# Stool metabolites in gallstone patients before surgery versus healthy adults, positive-mode HILIC

Stool from patients with gallstones, collected before laparoscopic cholecystectomy, was compared with stool from healthy adults. Metabolites were measured by untargeted LC-MS on a hydrophilic interaction column in positive ion mode.

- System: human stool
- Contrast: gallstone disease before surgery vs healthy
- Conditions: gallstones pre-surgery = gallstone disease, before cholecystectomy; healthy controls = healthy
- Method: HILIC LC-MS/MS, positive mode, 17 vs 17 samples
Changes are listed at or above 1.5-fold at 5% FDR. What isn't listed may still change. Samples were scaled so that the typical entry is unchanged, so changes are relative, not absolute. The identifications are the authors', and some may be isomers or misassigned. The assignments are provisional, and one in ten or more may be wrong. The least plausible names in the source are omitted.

Of 181 compounds compared, 1 was higher and none lower in “gallstones pre-surgery” than in “healthy controls”.

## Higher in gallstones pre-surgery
molecule	fold change	q
Trp-Pro	2-fold	0.02

The dipeptide Trp-Pro is higher in gallstone patients.